Title: Metabolite levels in soybean tempe made from beans sonicated for 0, 15, 30 or 45 minutes

Soybeans (Glycine max) were sonicated at 20 °C for 15, 30 or 45 minutes before soaking, or left untreated, and then cooked, dehulled and fermented into tempe with a Rhizopus starter. Ultrasound can disrupt seed tissue and cell walls, which may alter water uptake and how readily the mould and other microbes access nutrients during fermentation. Freeze-dried tempe was profiled for polar metabolites by gas chromatography-mass spectrometry after trimethylsilyl derivatization.

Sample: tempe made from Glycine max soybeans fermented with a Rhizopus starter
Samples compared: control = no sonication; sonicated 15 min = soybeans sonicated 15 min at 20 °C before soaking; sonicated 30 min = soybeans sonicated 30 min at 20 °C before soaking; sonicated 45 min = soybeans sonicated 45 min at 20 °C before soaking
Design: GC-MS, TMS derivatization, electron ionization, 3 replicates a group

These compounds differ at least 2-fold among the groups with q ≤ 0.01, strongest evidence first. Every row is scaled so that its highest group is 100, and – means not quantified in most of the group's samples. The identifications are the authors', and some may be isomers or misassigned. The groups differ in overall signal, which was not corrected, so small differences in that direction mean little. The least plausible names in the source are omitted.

Sucrose: control = 100, sonicated 15 min = 21, sonicated 30 min = 7, sonicated 45 min = 3
Lactic acid: control = 8, sonicated 15 min = 21, sonicated 30 min = 100, sonicated 45 min = 51
Aspartic acid: control = 6, sonicated 15 min = 10, sonicated 30 min = 100, sonicated 45 min = 17
Proline: control = 52, sonicated 15 min = 19, sonicated 30 min = 100, sonicated 45 min = 62
Glucose: control = 100, sonicated 15 min = 32, sonicated 30 min = 14, sonicated 45 min = 39
Isoleucine: control = 34, sonicated 15 min = 17, sonicated 30 min = 100, sonicated 45 min = 42
Phenylalanine: control = 45, sonicated 15 min = 19, sonicated 30 min = 100, sonicated 45 min = 63
Phenyllactic acid: control = 19, sonicated 15 min = 21, sonicated 30 min = 78, sonicated 45 min = 100
Valine: control = 41, sonicated 15 min = 21, sonicated 30 min = 100, sonicated 45 min = 45
Leucine: control = 37, sonicated 15 min = 19, sonicated 30 min = 100, sonicated 45 min = 46
Tryptophan: control = 41, sonicated 15 min = 18, sonicated 30 min = 100, sonicated 45 min = 55
Methionine: control = 40, sonicated 15 min = 20, sonicated 30 min = 100, sonicated 45 min = 46
Tyrosine: control = 54, sonicated 15 min = 32, sonicated 30 min = 100, sonicated 45 min = 62
Mannitol: control = 29, sonicated 15 min = 24, sonicated 30 min = 100, sonicated 45 min = 37
Adenine: control = 30, sonicated 15 min = 39, sonicated 30 min = 100, sonicated 45 min = 45
Xanthosine: control = 40, sonicated 15 min = 30, sonicated 30 min = 100, sonicated 45 min = 65
Threonine: control = 60, sonicated 15 min = 32, sonicated 30 min = 100, sonicated 45 min = 61
Lysine: control = 51, sonicated 15 min = 30, sonicated 30 min = 100, sonicated 45 min = 59
Maltose: control = 38, sonicated 15 min = 28, sonicated 30 min = 100, sonicated 45 min = 36
Urea: control = 28, sonicated 15 min = 64, sonicated 30 min = 100, sonicated 45 min = 47
GABA: control = 100, sonicated 15 min = 49, sonicated 30 min = 45, sonicated 45 min = 36
2-Aminobutyric acid: control = 41, sonicated 15 min = 28, sonicated 30 min = 100, sonicated 45 min = 68
Galactose: control = 100, sonicated 15 min = 40, sonicated 30 min = 98, sonicated 45 min = 53
Malonic acid: control = 36, sonicated 15 min = 56, sonicated 30 min = 100, sonicated 45 min = 78
Homogentisic acid: control = 100, sonicated 15 min = 62, sonicated 30 min = 28, sonicated 45 min = 62
Oxaloacetic acid or Pyruvic acid: control = 100, sonicated 15 min = 34, sonicated 30 min = 37, sonicated 45 min = 38
Glucuronic acid: control = 100, sonicated 15 min = 51, sonicated 30 min = 56, sonicated 45 min = 47
Ribulose 5-phosphate or Xylulose 5-phosphate: control = 100, sonicated 15 min = 48, sonicated 30 min = 50, sonicated 45 min = 40

Sucrose, glucose, GABA and pyruvate/oxaloacetate are highest in tempe from unsonicated beans, whereas lactic acid, aspartic acid and many free amino acids peak after 30 minutes of sonication and phenyllactic acid peaks at 45 minutes. The response is not monotonic with time: the 15-minute group has the lowest levels of most amino acids. Each group comes from its own fermentation, so part of the differences may reflect batch-to-batch variation in fermentation.